**Phenolic compounds in destoned sweet cherry fruits (Prunus avium): Tuscan cv. Crognola compared with commercial cv. Durone, 2016**

Crognola is an old Tuscan sweet cherry variety kept in a regional germplasm orchard; its fruits were harvested about 60 days after flowering in 2016. Durone is a widely marketed Italian variety, and its fruits were bought from a grocery shop. Destoned fruits (flesh and skin) were freeze-dried, extracted in aqueous methanol and profiled by liquid chromatography–tandem mass spectrometry, focusing on compounds the authors found to differ among varieties. Flavanol oligomers of A and B type are proanthocyanidins built from catechin and epicatechin units.

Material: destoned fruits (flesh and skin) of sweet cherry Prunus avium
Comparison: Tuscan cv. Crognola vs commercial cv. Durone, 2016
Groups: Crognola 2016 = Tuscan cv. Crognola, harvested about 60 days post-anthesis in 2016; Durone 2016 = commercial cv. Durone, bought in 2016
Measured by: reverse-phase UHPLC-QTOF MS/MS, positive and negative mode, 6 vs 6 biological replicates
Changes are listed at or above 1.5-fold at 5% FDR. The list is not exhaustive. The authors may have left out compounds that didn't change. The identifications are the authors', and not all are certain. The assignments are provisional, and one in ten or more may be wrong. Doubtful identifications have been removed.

Of 15 compounds compared, 15 were higher and none lower in “Crognola 2016” than in “Durone 2016”.

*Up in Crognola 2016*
B-type flavanol tetramer | 82-fold, 6/6 agree
A-type flavanol tetramer | 53-fold, 6/6 agree
B-type flavanol trimer | 27-fold, 6/6 agree
Quercetin | 17-fold, 6/6 agree
B-type flavanol dimer | 16-fold, 6/6 agree
Flavanol hexoside | 12-fold, 6/6 agree
A-type flavanol dimer | 9.7-fold, 6/6 agree
Epiafzelechin-epicatechin | 9.6-fold, 6/6 agree
Epicatechin | 7.8-fold, 6/6 agree
Dihydroxyflavanone hexoside | 5.8-fold, 6/6 agree
Chlorogenic acid | 4.5-fold, 6/6 agree
Trihydroxyflavanone | 4.4-fold, 6/6 agree
Coumaroylquinic acid | 3.1-fold, 6/6 agree
Catechin | 2.8-fold, 6/6 agree
Neochlorogenic acid | 2.3-fold, 6/6 agree

Every compound listed was higher in Crognola. The largest differences were in the flavanol tetramers and the B-type trimer, and the smallest in catechin, coumaroylquinic acid and neochlorogenic acid. The Durone fruit came from a shop, so its growing site, ripeness at picking and storage are unknown and cannot be separated from the effect of variety.